# Hex3Cer 34:1;O2

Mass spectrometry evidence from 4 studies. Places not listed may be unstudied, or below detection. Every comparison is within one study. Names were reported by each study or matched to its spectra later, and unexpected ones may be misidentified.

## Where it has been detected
* breast cancer cell lines (Homo sapiens) [1 study]
* blood plasma (Homo sapiens) [1 study]
* blood serum (Homo sapiens) [1 study]
* kidney (Mus musculus) [1 study]

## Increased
* ischemia-reperfusion injury (45 days) vs uninjured, aged mice, in kidneys of male C57BL/6J mice: 2.9x (n=3)
* aged (12 months) vs young (8 weeks), both after ischemia-reperfusion injury, in kidneys of male C57BL/6J mice: 2.3x (n=3)